**Petunidin 3-glucoside**

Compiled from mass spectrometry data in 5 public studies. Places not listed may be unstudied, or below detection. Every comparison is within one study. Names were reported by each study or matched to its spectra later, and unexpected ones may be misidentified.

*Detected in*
  wine (Vitis vinifera) [3 studies]
  berry (Ribes nigrum) [1 study]
  grape juice (Vitis labrusca) [1 study]

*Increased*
  outdoor ambient vs phytotron natural long day at 18 °C, in ripe berries of blackcurrant (Ribes nigrum cv. Narve Viking): 2.7-fold (n=4)